## Metabolites detected in Staphylococcus aureus ATCC 29213 cells by positive-mode reverse-phase LC-MS

Untargeted LC-MS/MS was used to survey cold 80% methanol extracts of Staphylococcus aureus ATCC 29213. Both the parent strain and a stable small-colony variant selected by ciprofloxacin exposure were included; the variant carries mutations in tal (transaldolase) and relA (the stringent-response (p)ppGpp synthetase). Compounds identified across both strains in positive ion mode are listed here.

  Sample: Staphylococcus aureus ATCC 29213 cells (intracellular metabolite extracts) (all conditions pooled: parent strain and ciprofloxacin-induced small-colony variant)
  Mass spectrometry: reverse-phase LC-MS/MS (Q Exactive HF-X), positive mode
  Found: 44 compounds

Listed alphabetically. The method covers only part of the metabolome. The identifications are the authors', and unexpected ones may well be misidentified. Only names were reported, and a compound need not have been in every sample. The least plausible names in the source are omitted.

5'-Methylthioadenosine; Adenosine; Asparagine; Aspartic acid; Betaine; Choline; Citrulline; Cytidine; Deoxyadenosine; Deoxyuridine; Glucosamine; Glutamic acid; Glutamine; Glycerol 3-phosphate; Guanine; Histidine; Homocysteine; Lysine; Methionine sulfoxide; N6-Acetyllysine; NAD+; Nicotinic acid; Ornithine; Pantetheine; Pantothenic acid; Phe-Pro; Phenylalanine; Pro-Leu.
Proline; Pyridoxal; Pyridoxal 5'-phosphate; Pyroglutamic acid; Riboflavin; S-Adenosylmethionine; Serine; Thiamine; Threonine; Thymine; Tyrosine; Uracil; Val-Phe; Val-Pro; Valine; Xanthine.

Amino acids and nucleosides make up most of the list, joined by B vitamins and their forms: thiamine, riboflavin, nicotinic acid, pantothenate, pantetheine, pyridoxal and pyridoxal 5'-phosphate. Staphylococci take up betaine, an osmoprotectant, from growth media and make it from imported choline, so the presence of both may partly reflect the medium.